Metabolites in colonic contents of control mice (positive ion mode)

Colonic contents were collected from healthy control mice and analysed by untargeted liquid chromatography–mass spectrometry in positive ionization mode. These mice belong to a study of 'pre-IBD', a state between irritable bowel syndrome and inflammatory bowel disease that was modelled with a chronic high-fat diet plus antibiotics and treated with milk-derived extracellular vesicles. These animals received neither the pre-IBD induction nor the vesicles. Colonic contents mix host secretions, undigested diet and products of the gut microbiota.

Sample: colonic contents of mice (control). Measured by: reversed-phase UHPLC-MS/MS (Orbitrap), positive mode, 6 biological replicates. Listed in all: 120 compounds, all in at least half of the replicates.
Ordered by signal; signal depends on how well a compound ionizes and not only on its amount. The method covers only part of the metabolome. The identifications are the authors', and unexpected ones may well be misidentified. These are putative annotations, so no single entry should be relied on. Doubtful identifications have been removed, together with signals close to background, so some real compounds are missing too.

• LPE 15:0
• LPC 18:1
• LPE 16:0
• Isoleucine
• Xanthine
• Pantothenic acid
• 9-HODE
• LPC 18:0
• Sphingosine
• 7-Ketolithocholic acid
• Valine
• Indoleacrylic acid
• LPC 14:0
• N-Acetylneuraminic acid
• LPC 18:3
• LPC P-18:0
• Thiamine
• LPE 18:2
• Urobilin
• N-Acetylmuramic acid
• LPE P-18:0
• Deoxycarnitine
• 7-Ketodeoxycholic acid
• Riboflavin
• Palmitoylethanolamide
• Oxindole-3-acetic acid
• Dimethylarginine
• LPC 22:6
• Leu-Val
• Carnitine
• Val-Val
• Pro-Lys
• Sphinganine
• LPC 15:0
• N-Acetylgalactosamine
• Val-Ile
• Ile-Val
• Val-Leu
• N2-Acetyllysine
• Ile-Leu
• Pro-His
• Leu-Ile
• Lys-Ile
• Lys-Leu
• Guanine
• CAR 14:0
• Glycerophosphocholine
• Pyridoxine
• Thymidine
• Guanosine
• Leu-Leu
• Glycitein
• LPC 17:0
• Thr-Val
• Ile-Ile
• Val-Glu
• Arg-Leu
• Thr-Leu
• LPC 20:2
• Methionine sulfoxide
• Pro-Arg
• Ile-Phe
• Gln-Val
• Val-Phe
• Asn-Leu
• Urocanic acid
• Phe-Ile
• Leu-Tyr
• Ile-Thr
• gamma-Glu-Tyr
• Leu-Phe
• Lys-Val
• Cytosine
• 2-Aminobutyric acid
• Deoxycytidine
• Dihydrocaffeic acid
• Ile-Arg
• Gln-Ile
• Lys-Phe
• Gln-Leu
• Creatine
• Asn-Pro
• Ile-Asn
• Cytidine
• Phe-Leu
• Asn-Ile
• Tyr-Leu
• Ser-Leu
• Asp-Lys
• gamma-Glu-Glu
• Trp-Leu
• Lys-Glu
• Ala-Ile
• Phe-Val
• N-Acetylarginine
• Pro-Ile
• N2-Acetylornithine
• 5'-Methylthioadenosine
• Tyramine
• dAMP
• Thr-Ile
• Leu-Trp
• Ala-Tyr
• Glu-Trp
• Phe-Thr
• Leu-Lys
• Ile-Lys
• Aspartic acid
• Asn-Glu
• Val-Lys
• Thr-Met
• Ile-Trp
• Ala-Leu
• Tryptophan
• Gln-Phe
• Ser-Lys
• Thr-Trp
• NAD+
• Indole-3-acetic acid
• Asn-Lys

Lysophospholipids lead the list, headed by odd-chain LPE 15:0, and many short peptides appear, as expected from protein digestion in the gut lumen. Oxidized bile acids such as 7-ketolithocholic and 7-ketodeoxycholic acid, along with N-acetylmuramic acid, a component of the bacterial cell wall, point to microbial activity.